Lipids annotated in postmortem human corpus callosum by positive-mode reverse-phase LC-MS

Samples of anterior and posterior corpus callosum were collected at autopsy from people with schizophrenia and from controls. Lipid extracts made with MTBE and methanol were separated on a C8 reverse-phase column and measured by high-resolution mass spectrometry in positive ion mode. Because the corpus callosum is a myelin-rich white-matter tract, sphingolipids and ether phospholipids are expected to be prominent. The list gives lipids identified across all samples pooled, without amounts.

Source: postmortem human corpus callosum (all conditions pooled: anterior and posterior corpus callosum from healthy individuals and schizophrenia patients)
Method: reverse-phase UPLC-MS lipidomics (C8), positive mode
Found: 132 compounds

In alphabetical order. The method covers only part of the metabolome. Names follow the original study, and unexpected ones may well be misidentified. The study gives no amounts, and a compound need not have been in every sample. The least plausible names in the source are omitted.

CAR 14:0; CAR 16:0; CAR 18:0; CAR 18:1; Carnitine; CE 18:2; CE 20:4; Cer 18:0;O2/18:0; Cer 18:0;O2/24:0; Cer 18:1;O2/16:0; Cer 18:1;O2/18:0; Cer 18:1;O2/22:0; Cer 18:1;O2/23:0; Cer 18:1;O2/24:0; Cer 18:1;O2/24:0;O.
Cer 18:1;O2/24:1; Coenzyme Q10; DG 16:0_18:1; DG 16:0_20:4; DG 18:0_18:1; DG 18:0_18:2; DG 18:0_20:4; HexCer 18:1;O2/18:0; HexCer 18:1;O2/24:0; HexCer 18:1;O2/24:1; HexCer 18:1;O2/24:1;O; HexCer 40:1;O2; HexCer 40:2;O2; HexCer 41:2;O2; LPC 16:0.
LPC 16:1; LPC 18:0; LPC 18:1; LPC 18:2; LPC 20:4; LPC 22:6; LPE 18:1; LPE 20:4; LPE 22:4; LPE 22:6; NAE 18:1; Nicotinamide; PC 30:0; PC 32:0; PC 32:1.
PC 34:0; PC 34:1; PC 36:0; PC 36:1; PC 36:2; PC 36:3; PC 36:4; PC 38:2; PC 38:3; PC 38:4; PC 38:5; PC 38:6; PC 40:4; PC 40:5; PC 40:6.
PC O-18:0_18:2; PC O-32:0; PC O-32:1; PC O-32:2; PC O-34:0; PC O-34:1; PC O-34:2; PC O-36:1; PC O-36:2; PC O-36:3; PC O-36:4; PC O-38:1; PC O-38:2; PC O-38:3; PC O-38:4.
PC O-38:5; PE 18:1_18:1; PE 34:1; PE 36:3; PE 36:4; PE 38:4; PE 38:5; PE 38:6; PE 40:4; PE 40:6; PE 40:7; PE P-16:0_18:1; PE P-16:0_20:3; PE P-16:0_22:6; PE P-18:0_18:1.
PE P-18:0_20:1; PE P-18:0_20:4; PE P-18:0_22:4; PE P-18:0_22:6; PE P-18:1_18:1; PE P-18:1_20:1; PE P-18:1_20:4; PE P-18:1_22:4; PE P-18:1_22:6; PI 38:4; SHexCer 18:1;O2/24:1;O; SM 32:1;O2; SM 34:1;O2; SM 34:2;O2; SM 36:1;O2.
SM 36:2;O2; SM 38:1;O2; SM 38:2;O2; SM 40:1;O2; SM 41:1;O2; SM 41:2;O2; SM 42:1;O2; SM 42:2;O2; TG 14:0_16:0_16:1; TG 14:0_16:0_18:1; TG 14:0_16:0_18:2; TG 16:0_16:0_16:0; TG 16:0_16:0_18:0; TG 16:0_16:0_18:1; TG 16:0_16:1_18:1.
TG 16:0_16:1_18:2; TG 16:0_18:0_18:0; TG 16:0_18:0_18:1; TG 16:0_18:1_18:1; TG 16:0_18:1_18:2; TG 16:0_18:2_18:2; TG 16:1_18:2_18:2; TG 18:0_18:0_18:0; TG 18:1_18:1_18:1; TG 18:1_18:1_18:2; TG 18:1_18:2_18:2; TG 18:2_18:2_18:2.

The annotations span sphingomyelins, ceramides and hexosylceramides with long and very long acyl chains, characteristic of myelin sphingolipids, as well as many plasmalogen PE and ether PC species. Triacylglycerols, cholesteryl esters, diacylglycerols and acylcarnitines were also detected. Many PC and PE species are given only as summed compositions, so their individual fatty acyl chains are not resolved.